Amine and phenol metabolites identified in canola (Brassica napus) cotyledons of blackleg-susceptible and Rlm1-resistant lines

Cotyledons of the blackleg-susceptible canola line Topas and a near-isogenic line carrying the resistance gene Rlm1 were wound-inoculated with the fungus Leptosphaeria maculans or with water, and tissue around the wound was sampled at 3, 7 and 11 days. Rlm1 recognizes the fungal avirulence protein AvrLm1, which the isolate used carries, so it triggers resistance in Topas-Rlm1 but causes disease in Topas. Extracts were labelled with dansyl reagents, which tag amine and phenol groups, before LC-MS. The list gives the compounds named across all lines, treatments and times together.

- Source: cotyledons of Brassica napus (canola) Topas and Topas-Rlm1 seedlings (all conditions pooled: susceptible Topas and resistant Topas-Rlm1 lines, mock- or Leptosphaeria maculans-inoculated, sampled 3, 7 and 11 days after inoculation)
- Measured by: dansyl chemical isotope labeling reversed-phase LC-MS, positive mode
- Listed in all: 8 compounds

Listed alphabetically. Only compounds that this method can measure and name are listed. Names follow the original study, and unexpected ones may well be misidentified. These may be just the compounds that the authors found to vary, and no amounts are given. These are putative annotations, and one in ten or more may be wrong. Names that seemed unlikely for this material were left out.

- Caffeic acid
- Diaminopimelic acid
- Ferulic acid
- Gentisic acid
- Glutathione
- Lysine
- Pipecolic acid
- Salicylic acid

The names cluster into a few related groups. Lysine appears with diaminopimelic acid, an intermediate in its synthesis, and with pipecolic acid, a lysine-derived signal in plant systemic immunity. Salicylic acid and gentisic acid, a hydroxylated derivative of salicylic acid, sit alongside the phenylpropanoids caffeic and ferulic acid. Because labelling targets amines and phenols, compounds lacking these groups would not be captured, and inoculated tissue may also contain fungal metabolites.